## PS 40:2

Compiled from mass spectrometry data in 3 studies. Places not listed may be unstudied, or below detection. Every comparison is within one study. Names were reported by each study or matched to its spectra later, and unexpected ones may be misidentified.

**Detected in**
esophageal squamous cell carcinoma cells (Homo sapiens) | 1 study
ovary (Mytilus edulis) | 1 study
testis (Mytilus edulis) | 1 study
leaf (Solanum lycopersicum) | 1 study